# Methional

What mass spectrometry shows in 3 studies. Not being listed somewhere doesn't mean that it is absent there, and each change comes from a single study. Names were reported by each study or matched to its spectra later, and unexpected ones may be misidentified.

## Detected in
bud (Lycium barbarum) — 1 study
longissimus dorsi muscle (Oryctolagus cuniculus) — 1 study
fruiting body (Tuber magnatum) — 1 study